**trans-2-Hexenoylglycine**

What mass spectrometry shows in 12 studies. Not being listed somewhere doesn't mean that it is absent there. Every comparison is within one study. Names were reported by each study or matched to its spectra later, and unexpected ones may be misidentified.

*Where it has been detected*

blood plasma (Homo sapiens)	5 studies
blood serum (Mus musculus)	3 studies
urine (Homo sapiens)	2 studies
blood serum (Homo sapiens)	1 study
fetal serum (Mus musculus)	1 study
liver (Mus musculus)	1 study

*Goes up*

calorie restriction (fasted overnight) vs ad libitum feeding (not fasted) [blood serum of 87-week-old female C57BL/6J mice]: 7.5× (n=8)
calorie restriction in two meals (fasted overnight) vs ad libitum feeding (not fasted) [blood serum of 87-week-old female C57BL/6J mice]: 5.5× (n=8)
4 h time-restricted feeding (fasted overnight) vs ad libitum feeding (not fasted) [blood serum of 87-week-old female C57BL/6J mice]: 4× (n=7)
8 h time-restricted feeding (fasted overnight) vs ad libitum feeding (not fasted) [blood serum of 87-week-old female C57BL/6J mice]: 3.5× (n=7)
postnatal day 56 vs postnatal day 21, vehicle-treated [liver of C57BL/6 mice]: 2.2× (n=6)